**Vanillic alcohol sulfate**

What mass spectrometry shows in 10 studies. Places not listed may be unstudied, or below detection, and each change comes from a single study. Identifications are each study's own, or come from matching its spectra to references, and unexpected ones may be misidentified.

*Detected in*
• blood serum (Homo sapiens) [4 studies]
• blood plasma (Homo sapiens) [4 studies]
• urine (Homo sapiens) [3 studies]

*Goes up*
• ultra-processed diet vs unprocessed diet (2 weeks each, crossover) — urine (spot and 24-h) of adults in an inpatient feeding trial — 3.4x (n=20)